Metabolites detected by negative-mode LC-MS in human serum from acute ischemic stroke patients and controls

Serum was drawn at hospital admission from people with acute ischemic stroke, a blockage of an artery supplying the brain, and from control individuals. It was extracted with cold methanol and analysed by reverse-phase UHPLC coupled to high-resolution Orbitrap mass spectrometry in negative ion mode. Compounds were named by matching spectra against reference libraries, and this page lists the names for all samples together.

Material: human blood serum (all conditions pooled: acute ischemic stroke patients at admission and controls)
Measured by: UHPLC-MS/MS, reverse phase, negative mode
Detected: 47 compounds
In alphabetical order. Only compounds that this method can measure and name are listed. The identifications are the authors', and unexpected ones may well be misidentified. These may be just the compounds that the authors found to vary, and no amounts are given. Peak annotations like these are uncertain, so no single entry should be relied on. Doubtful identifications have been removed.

1,3-Dimethyluric acid; 2-Hydroxy-3-methylbutyric acid; 2-Hydroxybutyric acid; 2-Hydroxyisocaproic acid; 2-Oxoglutaric acid; 3-Hydroxybutyric acid; 3-Hydroxysebacic acid; 3-Methoxy-4-hydroxyphenylglycol sulfate; 3-Methyl-2-oxobutanoic acid.
4-Hydroxyhippuric acid; Adrenic acid; Arachidic acid; Arachidonic acid; Bilirubin; Cholic acid; cis-Aconitic acid; Citric acid; Citrulline.
Cortisol; Cystine; Deoxycholic acid; Dodecanedioic acid; FA 22:2; Gluconic acid; Glyceric acid; Glycocholic acid; Homovanillic acid.
Indoxyl sulfate; Ketoleucine; Linoleic acid; LPC 16:0; Myristic acid; N-Acetyltyrosine; N4-Acetylcytidine; Oleic acid; Ornithine.
Palmitic acid; Palmitoleic acid; Phenylacetylglutamine; Phenylpyruvic acid; Pseudouridine; Sebacic acid; Stearic acid; Taurine; Taurocholic acid.
Tetradecanedioic acid; Tryptophan.

The list spans free fatty acids such as palmitic, oleic, linoleic and arachidonic acid, citric acid cycle intermediates (citrate, cis-aconitate, 2-oxoglutarate), and both primary and secondary bile acids, including glycine and taurine conjugates. Several entries are products of gut microbes or of diet, such as indoxyl sulfate, phenylacetylglutamine, 4-hydroxyhippuric acid and the caffeine breakdown product 1,3-dimethyluric acid. Because no amounts are given, the list records only which compounds were detected, not how much of each was present.